# TG 14:0_18:1_18:2

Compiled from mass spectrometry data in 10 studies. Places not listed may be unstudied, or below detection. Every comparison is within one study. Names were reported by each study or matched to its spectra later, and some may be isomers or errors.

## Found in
- liver (Mus musculus)  2 studies
- cultured cells (Emiliania huxleyi)  1 study
- cultured cells (Emiliania huxleyi with Emiliania huxleyi virus)  1 study
- blood plasma (Homo sapiens)  1 study
- breast milk (Homo sapiens)  1 study
- heart (Mus musculus)  1 study
- milk (Mus musculus)  1 study
- cerebral cortex (Mus musculus)  1 study
- retina (Mus musculus)  1 study

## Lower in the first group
- maternal MASLD with impaired litters vs control dams [early milk (lactation days 1-3 composite) of mouse dams]: 1.5x (n=17)
- maternal MASLD with resilient litters vs control dams [early milk (lactation days 1-3 composite) of mouse dams]: 1.7x (n=18)
- ACSL1 shRNA knockdown vs control shRNA [adipocytes differentiated in culture from Ovis aries preadipocytes]: 2.1x (n=6)